Title: TG 18:2_22:6_22:6

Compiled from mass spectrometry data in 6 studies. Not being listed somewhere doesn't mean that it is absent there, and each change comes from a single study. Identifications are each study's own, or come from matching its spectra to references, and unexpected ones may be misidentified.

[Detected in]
- liver (Mus musculus)  3 studies
- kidney marrow (Danio rerio)  1 study
- cultured cells (Emiliania huxleyi)  1 study
- cultured cells (Emiliania huxleyi with Emiliania huxleyi virus)  1 study
- heart (Mus musculus)  1 study

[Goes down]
- four weeks of swimming exercise vs sedentary [heart tissue of C57BL/6J mice]: 3.3× (n=5)
- high-fat diet vs control diet [liver of male ICR mice]: 2.2× (n=6)